Metabolites of rice (Oryza sativa indica cv. 9311) grains at 42 versus 28 days after flowering, LC-MS negative mode

Grains of the indica rice cultivar 9311, grown in a paddy field near Shanghai, were harvested at 28 and 42 days after flowering. They were frozen in liquid nitrogen, freeze-dried, extracted with 80% methanol and profiled by reverse-phase UHPLC-QTOF mass spectrometry in negative ion mode. By 28 days the grain has largely finished filling and drying down, so the later point reflects the mature grain entering dormancy.

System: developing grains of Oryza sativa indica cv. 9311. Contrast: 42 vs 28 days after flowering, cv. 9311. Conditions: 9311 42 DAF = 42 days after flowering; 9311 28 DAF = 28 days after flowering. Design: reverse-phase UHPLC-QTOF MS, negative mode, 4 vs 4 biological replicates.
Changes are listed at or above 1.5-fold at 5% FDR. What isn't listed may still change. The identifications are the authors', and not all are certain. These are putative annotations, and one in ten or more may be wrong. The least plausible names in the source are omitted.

Of 60 compounds compared, 1 was higher and none lower in “9311 42 DAF” than in “9311 28 DAF”.

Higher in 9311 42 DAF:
- Glutamine [1.7-fold, 4/4 agree]

Glutamine, a major form in which nitrogen is delivered to developing seeds, stands out as higher in the older grain.